## 3-Methylcatechol 2-sulfate

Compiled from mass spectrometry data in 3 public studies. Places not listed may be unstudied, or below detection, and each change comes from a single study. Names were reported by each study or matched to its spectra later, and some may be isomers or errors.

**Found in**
- blood plasma (Bos taurus): 1 study
- blood serum (Capra hircus): 1 study
- blood plasma (Homo sapiens): 1 study